# Hexanal

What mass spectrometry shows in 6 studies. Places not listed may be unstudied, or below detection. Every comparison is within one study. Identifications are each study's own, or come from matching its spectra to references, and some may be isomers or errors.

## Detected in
berry (Vitis vinifera); 2 studies
feces (Ailuropoda melanoleuca); 1 study
feces (Homo sapiens); 1 study
needle (Pinus nigra); 1 study
anogenital region body odor (Suricata suricatta); 1 study